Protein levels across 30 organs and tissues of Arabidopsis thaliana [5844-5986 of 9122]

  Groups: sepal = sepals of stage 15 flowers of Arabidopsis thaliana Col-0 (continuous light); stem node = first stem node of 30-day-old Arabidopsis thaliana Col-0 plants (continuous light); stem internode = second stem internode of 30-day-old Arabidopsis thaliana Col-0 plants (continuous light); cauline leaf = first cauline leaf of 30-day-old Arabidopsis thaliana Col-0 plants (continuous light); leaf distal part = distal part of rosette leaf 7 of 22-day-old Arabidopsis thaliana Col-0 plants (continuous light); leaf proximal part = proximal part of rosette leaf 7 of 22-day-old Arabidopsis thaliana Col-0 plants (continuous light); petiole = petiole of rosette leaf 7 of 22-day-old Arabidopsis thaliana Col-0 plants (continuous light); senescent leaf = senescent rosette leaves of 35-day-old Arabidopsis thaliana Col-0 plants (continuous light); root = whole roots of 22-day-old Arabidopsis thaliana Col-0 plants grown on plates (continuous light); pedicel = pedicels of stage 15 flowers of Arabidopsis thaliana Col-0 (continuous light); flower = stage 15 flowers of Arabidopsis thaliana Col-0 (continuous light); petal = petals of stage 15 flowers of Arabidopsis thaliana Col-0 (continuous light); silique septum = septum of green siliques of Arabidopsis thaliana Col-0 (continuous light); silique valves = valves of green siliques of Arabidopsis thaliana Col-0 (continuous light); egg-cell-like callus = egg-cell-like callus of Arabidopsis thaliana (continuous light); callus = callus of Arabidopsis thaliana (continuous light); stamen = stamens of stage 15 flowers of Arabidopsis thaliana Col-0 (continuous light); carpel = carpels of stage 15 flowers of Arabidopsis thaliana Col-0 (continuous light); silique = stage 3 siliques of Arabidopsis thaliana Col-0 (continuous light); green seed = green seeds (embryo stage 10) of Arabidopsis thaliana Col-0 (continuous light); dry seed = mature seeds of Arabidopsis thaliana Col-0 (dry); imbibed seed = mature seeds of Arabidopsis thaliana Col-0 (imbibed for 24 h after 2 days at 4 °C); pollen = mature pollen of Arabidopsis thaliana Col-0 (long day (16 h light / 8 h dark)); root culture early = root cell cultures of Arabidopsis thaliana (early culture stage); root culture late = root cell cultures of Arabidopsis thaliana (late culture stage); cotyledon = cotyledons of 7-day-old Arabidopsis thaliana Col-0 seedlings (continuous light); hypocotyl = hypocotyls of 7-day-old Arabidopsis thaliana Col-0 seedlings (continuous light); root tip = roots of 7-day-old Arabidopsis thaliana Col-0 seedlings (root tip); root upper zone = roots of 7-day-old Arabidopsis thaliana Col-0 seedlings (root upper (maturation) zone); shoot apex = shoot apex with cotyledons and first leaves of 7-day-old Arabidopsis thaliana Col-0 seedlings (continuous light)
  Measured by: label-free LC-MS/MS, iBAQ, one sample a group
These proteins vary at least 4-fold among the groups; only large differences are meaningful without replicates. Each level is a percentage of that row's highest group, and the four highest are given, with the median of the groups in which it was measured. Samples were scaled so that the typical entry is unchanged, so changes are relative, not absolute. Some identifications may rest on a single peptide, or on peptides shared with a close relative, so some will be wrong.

symbol,accession,protein,levels
At5g54240,AT5G54240,Uncharacterized protein At5g54240,"dry seed (100), stem node (33), stem internode (15), pollen (14), median of 25 (<1)"
ABCC2,Q42093,ABC transporter C family member 2,"senescent leaf (100), silique septum (82), silique valves (71), sepal (63), median of 30 (15)"
CS26,O22682,"S-sulfo-L-cysteine synthase (O-acetyl-L-serine-dependent), chloroplastic","shoot apex (100), leaf distal part (78), cotyledon (62), petiole (56), median of 30 (8)"
PGL2,Q8LG70,Probable 6-phosphogluconolactonase 2,"silique septum (100), sepal (39), senescent leaf (34), stem internode (33), median of 29 (14)"
AHL22,O22130,AT-hook motif nuclear-localized protein 22,"egg-cell-like callus (100), root upper zone (89), callus (45), root tip (45), median of 11 (29)"
LTPG12,Q9ZVC7,Non-specific lipid transfer protein GPI-anchored 12,"green seed (100), egg-cell-like callus (69), silique septum (59), callus (56), median of 27 (18)"
LIP1,Q9ZWT1,"Lipoyl synthase, mitochondrial","cotyledon (100), leaf distal part (74), leaf proximal part (61), petiole (56), median of 30 (15)"
SRT2,Q94AQ6,NAD-dependent protein deacylase SRT2,"dry seed (100), pollen (39), green seed (29), sepal (25), median of 30 (12)"
TKPR2,Q9CA28,Tetraketide alpha-pyrone reductase 2,"imbibed seed (100), pollen (82), pedicel (53), green seed (38), median of 30 (14)"
U2AF65B,Q8L716,Splicing factor U2af large subunit B,"callus (100), carpel (89), root culture early (80), egg-cell-like callus (67), median of 30 (44)"
At3g57990,AT3G57990,Uncharacterized protein,"root culture early (100), root culture late (83), silique septum (78), shoot apex (59), median of 30 (35)"
PER43,Q9SZH2,Peroxidase 43,"green seed (100), dry seed (70), imbibed seed (42), petiole (2), median of 19 (<1)"
SPL3,P93015,Squamosa promoter-binding-like protein 3,"pedicel (100), silique (84), sepal (49), carpel (49), median of 17 (15)"
APF1,Q8VYV9,Aspartyl protease family protein 1,"green seed (100), silique septum (72), dry seed (63), senescent leaf (57), median of 30 (15)"
At5g55180,AT5G55180,"glucan endo-1,3-beta-D-glucosidase","green seed (100), silique septum (45), root culture late (42), root culture early (41), median of 30 (5)"
NUP58,Q8RWH9,Nuclear pore complex protein NUP58,"egg-cell-like callus (100), root culture early (93), callus (64), root culture late (61), median of 30 (33)"
DLD,Q94AX4,"D-lactate dehydrogenase [cytochrome], mitochondrial","cauline leaf (100), silique valves (91), senescent leaf (85), cotyledon (83), median of 30 (43)"
At3g56080,Q9LYN3,Probable methyltransferase PMT22,"pollen (100), stamen (15), silique valves (9), sepal (7), median of 28 (2)"
PXMT1,Q9C9M3,Paraxanthine methyltransferase 1,"senescent leaf (100), cotyledon (46), petiole (7), petal (4), median of 23 (<1)"
FER,Q9SCZ4,Receptor-like protein kinase FERONIA,"dry seed (100), imbibed seed (89), petal (65), green seed (60), median of 30 (37)"
At4g19150,AT4G19150,Ankyrin repeat family protein,"root culture late (100), root culture early (89), egg-cell-like callus (86), dry seed (85), median of 30 (29)"
AT5G48240,AT5G48240,,"root culture early (100), root culture late (38), egg-cell-like callus (36), root upper zone (32), median of 27 (6)"
At1g13470,AT1G13470,(thale cress) hypothetical protein,"cauline leaf (100), leaf proximal part (70), senescent leaf (68), leaf distal part (16), median of 20 (<1)"
At5g67290,AT5G67290,Uncharacterized protein At5g67290,"imbibed seed (100), dry seed (92), silique septum (51), green seed (48), median of 30 (20)"
At5g59170,AT5G59170,Uncharacterized protein,"imbibed seed (100), dry seed (21), stem node (6), leaf proximal part (2), median of 11 (1)"
At5g07860,AT5G07860,HXXXD-type acyl-transferase family protein,"root tip (100), root upper zone (69), root (49), hypocotyl (45), median of 30 (9)"
REIL2,Q9ZQ18,Cytoplasmic 60S subunit biogenesis factor REI1 homolog 2,"root culture early (100), root tip (52), egg-cell-like callus (39), root upper zone (38), median of 29 (13)"
CYP71B2,O65788,Cytochrome P450 71B2,"leaf proximal part (100), hypocotyl (95), cotyledon (89), root upper zone (88), median of 30 (27)"
sks10,AT4G28090,,"pollen (100), dry seed (25), stamen (16), senescent leaf (16), median of 30 (6)"
DEK1,Q9SMM8,DEK domain-containing chromatin-associated protein 1,"callus (100), silique septum (64), root culture late (54), carpel (53), median of 30 (27)"
At1g60970,Q940S5,Coatomer subunit zeta-1,"imbibed seed (100), dry seed (49), green seed (30), pollen (5), median of 13 (2)"
BIG4,F4JN05,Brefeldin A-inhibited guanine nucleotide-exchange protein 4,"pollen (100), stamen (16), root tip (9), root upper zone (9), median of 30 (2)"
CYP708A2,Q8L7D5,Cytochrome P450 708A2,"root upper zone (100), root (82), dry seed (61), root tip (57), median of 24 (<1)"
At5g54300,AT5G54300,DUF4408 domain-containing protein,"imbibed seed (100), dry seed (55), sepal (3), stamen (3), median of 23 (<1)"
CEL5,Q2V4L8,Endoglucanase 3,"root tip (100), egg-cell-like callus (90), callus (83), root (16), median of 29 (1)"
RRP4,Q9ZVT7,Exosome complex component RRP4 homolog,"egg-cell-like callus (100), root culture early (98), root culture late (64), callus (54), median of 30 (16)"
PP2A5,O04951,Serine/threonine-protein phosphatase PP2A-5 catalytic subunit,"pollen (100), stamen (35), cotyledon (33), imbibed seed (29), median of 30 (18)"
IDN2,Q8VZ79,Protein INVOLVED IN DE NOVO 2,"green seed (100), callus (58), senescent leaf (39), carpel (30), median of 30 (14)"
CUL4,Q8LGH4,Cullin-4,"leaf proximal part (100), dry seed (72), flower (70), imbibed seed (60), median of 30 (25)"
PWP2,Q8VYZ5,Periodic tryptophan protein 2,"root culture early (100), root culture late (43), callus (35), root tip (28), median of 30 (4)"
CHX2,Q9SAK8,Cation/H(+) antiporter 2,"pollen (100), stamen (20), flower (3), dry seed (1), median of 20 (<1)"
At4g38150,Q9SZL5,Pentatricopeptide repeat-containing protein At4g38150,"pollen (100), egg-cell-like callus (42), carpel (35), petal (28), median of 30 (11)"
At2g19680,AT2G19680,Copia-like retroelement pol polyprotein,"root culture late (100), egg-cell-like callus (92), sepal (82), cotyledon (82), median of 29 (43)"
At4g21720,AT4G21720,(thale cress) hypothetical protein,"pollen (100), shoot apex (8), stamen (8), carpel (6), median of 21 (3)"
At3g18790,AT3G18790,(thale cress) hypothetical protein,"egg-cell-like callus (100), silique (98), dry seed (95), carpel (93), median of 30 (38)"
PBB2,Q7DLS1,Proteasome subunit beta type-7-B,"leaf proximal part (100), imbibed seed (78), stem internode (71), pollen (62), median of 30 (36)"
At2g34310,AT2G34310,Uncharacterized protein,"senescent leaf (100), silique septum (87), leaf proximal part (86), cauline leaf (84), median of 30 (33)"
NCA1,Q9M2V1,Protein NCA1,"cotyledon (100), cauline leaf (98), petiole (93), silique valves (93), median of 30 (61)"
MSRA5,Q9SL43,Peptide methionine sulfoxide reductase A5,"pollen (100), stem node (44), silique valves (43), stem internode (39), median of 30 (24)"
GNL1,Q9FLY5,ARF guanine-nucleotide exchange factor GNL1,"pollen (100), stamen (35), root (32), root tip (29), median of 30 (23)"
At2g25430,Q8LF20,Putative clathrin assembly protein At2g25430,"stem internode (100), stem node (98), root tip (80), petal (77), median of 30 (54)"
At1g16560,AT1G16560,Post-GPI attachment to proteins factor 3,"dry seed (100), pollen (95), stem node (43), root (30), median of 30 (8)"
KING1,Q8LBB2,SNF1-related protein kinase regulatory subunit gamma-1,"root (100), stem internode (93), root tip (85), stem node (84), median of 30 (43)"
At1g75510,AT1G75510,At1g75700,"root culture late (100), root culture early (90), callus (71), egg-cell-like callus (70), median of 30 (31)"
MOT2,Q0WP36,Molybdate transporter 2,"silique septum (100), silique valves (85), root (23), sepal (18), median of 30 (5)"
At5g44480,Q9FI17,Putative UDP-arabinose 4-epimerase 4,"pollen (100), root tip (21), root upper zone (10), root (9), median of 29 (2)"
At1g56660,AT1G56660,Uncharacterized protein,"dry seed (100), imbibed seed (81), stem internode (32), callus (32), median of 30 (8)"
RH32,Q9FFT9,DEAD-box ATP-dependent RNA helicase 32,"green seed (100), root culture early (51), root culture late (26), root tip (26), median of 30 (5)"
SIA2,Q8RY00,Sialyltransferase-like protein 2,"pollen (100), leaf distal part (65), leaf proximal part (48), green seed (29), median of 30 (13)"
At2g23390,AT2G23390,Uncharacterized protein,"silique valves (100), shoot apex (94), cotyledon (88), root culture late (85), median of 30 (35)"
SS4,Q0WVX5,"Probable starch synthase 4, chloroplastic/amyloplastic","cotyledon (100), cauline leaf (55), shoot apex (55), leaf distal part (53), median of 30 (24)"
At2g39725,AT2G39725,(thale cress) hypothetical protein,"silique septum (100), silique valves (39), egg-cell-like callus (38), root culture late (36), median of 30 (9)"
At2g41950,AT2G41950,At2g41950/T6D20.26,"cotyledon (100), shoot apex (50), leaf distal part (47), cauline leaf (44), median of 30 (8)"
At2g34200,AT2G34200,Uncharacterized protein At2g34200,"cauline leaf (100), petiole (73), leaf distal part (44), shoot apex (38), median of 27 (3)"
COX19-2,AT1G69750,,"dry seed (100), pollen (51), silique valves (37), silique septum (28), median of 30 (11)"
PER33,P24101,Peroxidase 33,"stem node (100), petiole (76), shoot apex (72), hypocotyl (56), median of 25 (4)"
At2g47010,AT2G47010,Calcium/calcium/calmodulin-dependent Serine/Threonine-kinase,"sepal (100), silique septum (75), petal (61), pedicel (59), median of 30 (15)"
At1g05730,AT1G05730,FAM136A-like protein (DUF842),"egg-cell-like callus (100), root culture early (86), pollen (57), root culture late (49), median of 27 (8)"
At3g28630,AT3G28630,Uncharacterized protein,"pollen (100), stamen (10), petal (2), sepal (1), median of 27 (<1)"
GRIP,Q8S2T0,Protein GRIP,"pollen (100), stem node (35), stem internode (32), root tip (29), median of 30 (18)"
At3g47910,AT3G47910,USP domain-containing protein,"leaf distal part (100), cauline leaf (89), cotyledon (74), sepal (62), median of 30 (9)"
At2g33690,AT2G33690,At2g33690,"pollen (100), stamen (2), flower (1), petal (<1), median of 8 (<1)"
CYP71B20,Q9LTM3,Cytochrome P450 71B20,"senescent leaf (100), silique valves (38), cauline leaf (34), leaf proximal part (28), median of 29 (6)"
SEC16B,Q9FGK8,Protein transport protein SEC16B homolog,"pollen (100), stamen (16), root tip (10), silique (5), median of 30 (3)"
UGT79B2,Q9T080,UDP-glycosyltransferase 79B2,"petiole (100), leaf distal part (68), root (67), pedicel (65), median of 29 (30)"
At1g58280,F4IBB2,Phosphoglycerate mutase-like protein 2,"egg-cell-like callus (100), senescent leaf (70), callus (59), root culture early (44), median of 30 (16)"
At4g27020,AT4G27020,AT4g27020/F10M23_360,"silique valves (100), silique septum (87), imbibed seed (74), dry seed (70), median of 30 (18)"
AT5G62080,AT5G62080,,"pollen (100), stamen (83), flower (6), petal (4), median of 7 (4)"
PME25,Q94CB1,Probable pectinesterase/pectinesterase inhibitor 25,"leaf proximal part (100), leaf distal part (76), cauline leaf (37), petiole (34), median of 30 (5)"
COB,Q94KT8,Protein COBRA,"leaf proximal part (100), pedicel (92), cotyledon (83), stem internode (70), median of 29 (28)"
POT13,Q8LPL8,Potassium transporter 13,"pollen (100), silique valves (42), stem node (38), cauline leaf (32), median of 30 (16)"
At2g42990,Q67ZI9,GDSL esterase/lipase At2g42990,"petal (100), stamen (38), sepal (35), flower (19), median of 15 (1)"
At4g24730,Q9SB68,Manganese-dependent ADP-ribose/CDP-alcohol diphosphatase,"pollen (100), leaf proximal part (46), cotyledon (41), green seed (34), median of 30 (23)"
At2g37540,AT2G37540,NAD(P)-binding Rossmann-fold superfamily protein,"leaf proximal part (100), cauline leaf (87), leaf distal part (69), silique valves (63), median of 30 (8)"
At5g39080,AT5G39080,Uncharacterized protein,"cotyledon (100), cauline leaf (93), leaf proximal part (86), shoot apex (58), median of 28 (4)"
ALA3,Q9XIE6,Phospholipid-transporting ATPase 3,"pollen (100), stamen (33), silique valves (21), petal (16), median of 30 (10)"
At4g00670,AT4G00670,At4g00670,"silique septum (100), silique valves (41), senescent leaf (9), pedicel (9), median of 14 (7)"
RPN1B,Q6XJG8,26S proteasome non-ATPase regulatory subunit 2 homolog B,"pollen (100), root culture early (94), egg-cell-like callus (91), callus (72), median of 30 (41)"
At3g05625,AT3G05625,At3g05625,"shoot apex (100), cotyledon (91), leaf proximal part (83), dry seed (83), median of 30 (19)"
CIPK26,Q84VQ3,CBL-interacting serine/threonine-protein kinase 26,"cotyledon (100), shoot apex (80), leaf distal part (52), stem node (45), median of 29 (29)"
CBL3,Q8LEM7,Calcineurin B-like protein 3,"pollen (100), stem node (41), stem internode (37), stamen (35), median of 30 (23)"
At1g55890,Q9LG23,Small ribosomal subunit protein mS78 (rPPR3a),"egg-cell-like callus (100), root tip (97), root culture late (89), carpel (82), median of 30 (30)"
EX2,Q94AT5,"Protein EXECUTER 2, chloroplastic","dry seed (100), shoot apex (24), cotyledon (20), root culture early (18), median of 30 (7)"
At3g23180,AT3G23180,HR-like lesion-inducing protein,"imbibed seed (100), dry seed (73), root tip (36), root (17), median of 19 (2)"
AT5G20810,AT5G20810,,"pollen (100), stamen (12), green seed (3), imbibed seed (2), median of 15 (2)"
At4g31080,AT4G31080,Lunapark zinc ribbon domain-containing protein,"pollen (100), stamen (40), stem internode (39), stem node (35), median of 30 (17)"
At4g28480,AT4G28480,DNAJ heat shock family protein,"imbibed seed (100), dry seed (85), pollen (67), root tip (64), median of 30 (27)"
PRP31,Q8RXN6,U4/U6 small nuclear ribonucleoprotein Prp31 homolog,"root culture early (100), egg-cell-like callus (84), root culture late (75), root upper zone (71), median of 30 (41)"
SBT5.6,Q9FK76,Subtilisin-like protease SBT5.6,"stamen (100), petal (48), senescent leaf (42), silique septum (37), median of 30 (8)"
SCAMP3,Q9M5P2,Secretory carrier-associated membrane protein 3,"dry seed (100), senescent leaf (81), cauline leaf (49), sepal (48), median of 30 (27)"
MIOX1,Q8L799,Inositol oxygenase 1,"silique septum (100), silique (31), pollen (29), green seed (28), median of 30 (2)"
CSLC6,Q9SRT3,Probable xyloglucan glycosyltransferase 6,"dry seed (100), pollen (36), root upper zone (28), stamen (25), median of 30 (9)"
At1g07790,Q9LQQ4,Histone H2B.1,"imbibed seed (100), silique septum (69), petal (59), root culture late (37), median of 24 (14)"
PAP11,O81304,"Probable plastid-lipid-associated protein 11, chloroplastic","cotyledon (100), senescent leaf (86), cauline leaf (84), shoot apex (46), median of 30 (11)"
At1g47970,AT1G47970,At1g47970,"silique (100), dry seed (75), root culture early (57), leaf distal part (55), median of 29 (16)"
SAE2,Q9SJT1,SUMO-activating enzyme subunit 2,"egg-cell-like callus (100), silique septum (43), cauline leaf (41), callus (41), median of 30 (31)"
At5g22200,AT5G22200,Late embryogenesis abundant (LEA) hydroxyproline-rich glycoprotein family,"cotyledon (100), stamen (46), leaf distal part (39), silique septum (27), median of 29 (6)"
DCP2,Q8GW31,mRNA-decapping enzyme subunit 2,"hypocotyl (100), root culture late (25), callus (24), root culture early (20), median of 30 (12)"
SH3P1,Q9C865,SH3 domain-containing protein 1,"dry seed (100), imbibed seed (76), stem internode (73), stem node (69), median of 30 (35)"
ACL5,Q9S7X6,Thermospermine synthase ACAULIS5,"hypocotyl (100), root (31), pedicel (31), silique (28), median of 30 (7)"
AT4G30720,AT4G30720,,"shoot apex (100), cotyledon (82), cauline leaf (67), leaf distal part (58), median of 30 (16)"
EXPA17,Q9ZSI1,Putative expansin-A17,"root upper zone (100), root tip (91), root (61), hypocotyl (5), median of 11 (1)"
At1g13160,AT1G13160,Protein SDA1,"root culture early (100), dry seed (62), root tip (33), root upper zone (24), median of 29 (2)"
LPA1,Q9SRY4,"Protein LOW PSII ACCUMULATION 1, chloroplastic","leaf proximal part (100), cauline leaf (95), cotyledon (94), leaf distal part (81), median of 30 (8)"
TATC,Q9SJV5,"Sec-independent protein translocase protein TATC, chloroplastic","cotyledon (100), shoot apex (64), cauline leaf (59), leaf distal part (46), median of 30 (6)"
LRS1,AT3G05090,,"pollen (100), stamen (70), root culture early (68), silique valves (67), median of 30 (47)"
XTH20,Q9FI31,Xyloglucan endotransglucosylase/hydrolase protein 20,"root tip (100), root (91), root upper zone (88), green seed (59), median of 28 (4)"
At3g14380,Q9LUL1,CASP-like protein 2A2,"stamen (100), petal (76), sepal (24), flower (22), median of 5 (24)"
FPS2,Q43315,Farnesyl pyrophosphate synthase 2,"pollen (100), egg-cell-like callus (58), root culture late (43), dry seed (42), median of 30 (20)"
At3g26440,AT3G26440,AT3G26440 protein,"green seed (100), root upper zone (23), root tip (17), root (9), median of 27 (1)"
At5g52950,AT5G52950,LIM domain protein,"cotyledon (100), leaf proximal part (48), pedicel (24), sepal (18), median of 23 (2)"
At1g13820,AT1G13820,Alpha/beta-Hydrolases superfamily protein,"cotyledon (100), shoot apex (79), leaf distal part (63), leaf proximal part (62), median of 28 (4)"
NUDT6,Q9SJC4,Nudix hydrolase 6,"leaf proximal part (100), cauline leaf (50), petiole (29), leaf distal part (26), median of 26 (1)"
At3g04710,AT3G04710,(thale cress) hypothetical protein,"dry seed (100), pollen (43), imbibed seed (42), callus (36), median of 30 (14)"
LPXC5,AT1G25210,,"imbibed seed (100), callus (40), pollen (36), sepal (22), median of 30 (8)"
At4g26965,AT4G26965,NADH dehydrogenase [ubiquinone] 1 alpha subcomplex subunit 12,"pollen (100), stamen (56), cotyledon (38), silique valves (37), median of 30 (15)"
At1g24267,AT1G24267,"BZIP transcription factor, putative (DUF1664)","hypocotyl (100), callus (34), root upper zone (32), egg-cell-like callus (22), median of 30 (7)"
GSTT3,Q9FHE1,Glutathione S-transferase T3,"dry seed (100), pollen (51), root culture late (47), imbibed seed (45), median of 30 (17)"
At2g17530,AT2G17530,non-specific serine/threonine protein kinase,"pollen (100), stamen (10), root culture early (3), flower (3), median of 23 (<1)"
PP2AB1,Q38821,Serine/threonine protein phosphatase 2A 55 kDa regulatory subunit B alpha isoform,"pollen (100), stem node (81), green seed (77), petiole (76), median of 30 (55)"
CYP71A19,Q9T0K0,Cytochrome P450 71A19,"root (100), root upper zone (27), dry seed (25), imbibed seed (21), median of 29 (<1)"
At1g06630,P0C2G0,F-box/LRR-repeat protein At1g06630,"green seed (100), egg-cell-like callus (23), leaf proximal part (22), silique septum (17), median of 20 (1)"
CYCB1-2,Q39067,Cyclin-B1-2,"root culture early (100), green seed (1)"
CAX1,Q39253,Vacuolar cation/proton exchanger 1,"leaf proximal part (100), leaf distal part (97), petiole (49), silique valves (42), median of 26 (7)"
At5g06660,AT5G06660,Calcium load-activated calcium channel,"pollen (100), root tip (92), pedicel (88), leaf proximal part (79), median of 30 (44)"
At4g33625,AT4G33625,At4g33625,"senescent leaf (100), pollen (60), sepal (51), cotyledon (36), median of 30 (19)"
At4g13350,AT4G13350,Uncharacterized protein AT4g13350,"cauline leaf (100), stem internode (97), senescent leaf (91), cotyledon (75), median of 30 (50)"
FPF1,O23624,Flowering-promoting factor 1,"petal (100), silique valves (80), sepal (41), stamen (33), median of 23 (3)"
At4g09770,AT4G09770,TRAF-like family protein,"callus (100), root upper zone (14), root tip (11), root (11), median of 15 (<1)"
At3g04890,AT3G04890,AT3G04890 protein,"leaf proximal part (100), senescent leaf (83), cauline leaf (40), cotyledon (35), median of 25 (5)"
UGT72B3,Q9LNI1,UDP-glycosyltransferase 72B3,"senescent leaf (100), hypocotyl (93), cotyledon (55), shoot apex (31), median of 28 (6)"
ABCC5,Q7GB25,ABC transporter C family member 5,"green seed (100), imbibed seed (78), dry seed (49), pollen (40), median of 30 (7)"
ARAC2,Q38903,Rac-like GTP-binding protein ARAC2,"pollen (100), stamen (28), stem internode (16), stem node (14), median of 24 (2)"